Title: PC 38:4

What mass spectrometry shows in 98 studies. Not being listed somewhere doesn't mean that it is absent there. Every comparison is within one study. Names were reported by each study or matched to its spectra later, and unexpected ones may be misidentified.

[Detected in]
- blood serum (Homo sapiens)  14 studies
- blood plasma (Homo sapiens)  10 studies
- liver (Mus musculus)  9 studies
- heart (Mus musculus)  5 studies
- blood serum (Mus musculus)  4 studies
- blood plasma (Macaca mulatta with Plasmodium knowlesi)  2 studies
- blood plasma (Mus musculus)  2 studies
- colon contents (Mus musculus)  2 studies
- seed (Arabidopsis thaliana)  1 study
- BmN cells (Bombyx mori)  1 study
- young adult (Caenorhabditis elegans)  1 study
- adult (Caenorhabditis elegans)  1 study
- blood serum (Canis lupus familiaris)  1 study
- lung (Canis lupus familiaris)  1 study
- lung (Canis lupus familiaris with Toxocara canis)  1 study
- seed (Chenopodium album)  1 study
- seed (Chenopodium formosanum)  1 study
- seed (Chenopodium quinoa)  1 study
- whole adult fly (Drosophila melanogaster)  1 study
- blood plasma (Gadus morhua)  1 study
- cecal contents (Gallus gallus)  1 study
- peripheral blood mononuclear cells (Homo sapiens)  1 study
- blood (Homo sapiens)  1 study
- Huh7 cells (Homo sapiens)  1 study
- iPSC-derived neural cells (Homo sapiens)  1 study
- skeletal muscle (Homo sapiens)  1 study
- heart left ventricle (Homo sapiens)  1 study
- neuroblastoma PDX-derived organoid cells (Homo sapiens)  1 study
- tear fluid (Homo sapiens)  1 study
- urine (Homo sapiens)  1 study
- A549 cells (Homo sapiens)  1 study
- A549 cells (Homo sapiens with Alphainfluenzavirus influenzae)  1 study
- kidney (Homo sapiens)  1 study
- feces (Homo sapiens)  1 study
- breast milk (Homo sapiens)  1 study
- breast (Homo sapiens)  1 study
- colorectal cancer organoids (Homo sapiens)  1 study
- HEK293 cells (Homo sapiens)  1 study
- esophageal squamous cell carcinoma cells (Homo sapiens)  1 study
- OVCAR-8 cells (Homo sapiens)  1 study
- 786-O cells (Homo sapiens)  1 study
- corpus callosum (Homo sapiens)  1 study
- promastigotes (Leishmania donovani)  1 study
- colon (Macaca fascicularis)  1 study
- blood plasma (Macaca fascicularis with Plasmodium knowlesi)  1 study
- bone marrow plasma (Macaca fascicularis with Plasmodium knowlesi)  1 study
- blood plasma (Macaca mulatta with Plasmodium coatneyi)  1 study
- bone marrow plasma (Macaca mulatta with Plasmodium knowlesi)  1 study
- bone marrow-derived dendritic cells (Mus musculus)  1 study
- gastrocnemius muscle (Mus musculus)  1 study
- tear fluid (Mus musculus)  1 study
- C2C12 cells (Mus musculus)  1 study
- colon contents (Mus musculus with Toxoplasma gondii)  1 study
- brain (Mus musculus)  1 study
- CD8-positive T cells (Mus musculus)  1 study
- brown adipose tissue (Mus musculus)  1 study
- colon contents (Mus musculus with Trichinella spiralis)  1 study
- alveolar macrophages (Mus musculus)  1 study
- ovary (Mytilus edulis)  1 study
- testis (Mytilus edulis)  1 study
- skeletal muscle satellite cells (Ovis aries)  1 study
- blood plasma (Rattus norvegicus)  1 study
- INS-1 cells (Rattus norvegicus)  1 study
- liver (Rattus norvegicus)  1 study
- leaf (Solanum lycopersicum)  1 study
- fruit pericarp (Solanum lycopersicum)  1 study
- blood serum (Sus scrofa)  1 study

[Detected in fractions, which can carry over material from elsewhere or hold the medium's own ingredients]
- liver, microsomes (Gadus morhua)  1 study
- bone marrow, blood plasma (Macaca mulatta with Plasmodium knowlesi)  1 study
- BV-2 cells, culture medium (Mus musculus)  1 study
- hepatocytes, lipid droplets (Mus musculus)  1 study
- SK-N-SH cells, virions (Tick-borne encephalitis virus with Homo sapiens)  1 study

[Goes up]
- mouse C2C12 cells | Scd1 knockout vs wild type, both differentiated for 96 h | 2.1× (n=3)
- mouse C2C12 cells | Scd1 knockout vs wild type, both differentiated with 10 µM oleic acid | 2.3× (n=3)
- colonic contents of female C57BL/6J mice | acute Toxoplasma gondii ME49 infection (day 10) vs PBS-gavaged uninfected | 1.9× (n=6)
- heart of mice | nicotinamide riboside chow (8 weeks) vs control chow, Taz knockout | 1.6× (n=6)
- liver of mice | high-fat diet vs control diet | 2.2× (n=3)

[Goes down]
- splenic CD8+ T cells from 8-week-old C57BL/6J mice, cultured in vitro | 48 h activation vs naive (0 h) | 4× (n=3)
- splenic CD8+ T cells from 8-week-old C57BL/6J mice, cultured in vitro | 96 h after activation vs naive (0 h) | 5.7× (n=3)
- liver of female mice fed a high-fat, high-fructose, cholesterol-rich diet | hepatocyte PGC-1α4 overexpression vs Alb-Cre control, females on MASLD diet | 1.8× (n=10)
- liver of male mice fed a high-fat, high-fructose, cholesterol-rich diet | hepatocyte PGC-1α4 overexpression vs Alb-Cre control, males on MASLD diet | 1.5× (n=11)
- human OVCAR-8 ovarian carcinoma cells | MMD knockout (empty vector) vs non-targeting control | 1.8× (n=3)

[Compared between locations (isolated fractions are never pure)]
- Mytilus edulis | ovary vs testis | 1.8× lower (n=43)